TG 20:4_36:3

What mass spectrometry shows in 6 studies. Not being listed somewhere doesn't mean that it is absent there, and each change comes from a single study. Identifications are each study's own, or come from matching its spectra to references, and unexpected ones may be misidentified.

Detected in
- N/TERT-1 cells (Homo sapiens); 1 study
- 786-O xenograft tumor (Homo sapiens with Mus musculus); 1 study
- blood serum (Homo sapiens); 1 study
- blood plasma (Homo sapiens); 1 study
- breast cancer cell lines (Homo sapiens); 1 study
- EO771 cells (Mus musculus); 1 study

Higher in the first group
- EDTA blood plasma of adults; acute COVID-19 (at hospital admission) vs healthy controls: 1.5x (n=28)
- serum of hospitalized COVID-19 patients; moderate vs mild COVID-19: 1.6x (n=16)
- mouse EO771 breast cancer cells; palmitoleic acid (5 µM, 2 days) vs DMSO: 6.5x (n=3)